## Intracellular metabolites of Staphylococcus aureus ATCC 13565 in mid-exponential growth (HILIC LC-MS, positive ion mode)

Staphylococcus aureus ATCC 13565 was grown in tryptic soy broth to mid-exponential phase and exposed to 2% DMSO for 2 h as a vehicle control. The cells were washed in PBS and extracted with cold methanol. The polar metabolites were separated by hydrophilic interaction chromatography and detected by high-resolution mass spectrometry in positive ion mode.

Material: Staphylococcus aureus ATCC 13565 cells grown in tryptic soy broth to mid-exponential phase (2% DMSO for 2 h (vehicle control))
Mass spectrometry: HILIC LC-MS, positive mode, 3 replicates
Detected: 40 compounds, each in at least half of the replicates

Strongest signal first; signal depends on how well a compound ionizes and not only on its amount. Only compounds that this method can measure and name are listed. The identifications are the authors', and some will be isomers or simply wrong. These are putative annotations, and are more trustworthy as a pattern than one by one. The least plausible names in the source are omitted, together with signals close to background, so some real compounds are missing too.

Betaine
Adenosine
5'-Methylthioadenosine
Proline
Deoxyadenosine
NAD+
S-Adenosylmethionine
Lysine
Choline
Guanine
Ornithine
Aspartic acid
Nicotinic acid
AMP
Pro-Leu
Arginine
ADP
Acetyl-CoA
NADP+
Asp-Gln
GABA
Thiamine pyrophosphate
Asp-Glu
Pro-Glu
Deoxycytidine
dAMP
Pro-Pro
GDP
Deoxyguanosine
Phenylalanine
LPG 18:1
Alanine
Pro-Val
Ser-Leu
Pro-Met
NADH
Ala-Glu
cAMP
Asp-Arg
Adenylosuccinic acid

Glycine betaine leads the list, in keeping with the ability of S. aureus to take up this compatible solute from the medium. Adenosine, methylthioadenosine and S-adenosylmethionine are prominent, as are cofactors such as NAD+, NADP+ and thiamine pyrophosphate. Many short peptides were detected, and some of them may come from the peptone-rich broth.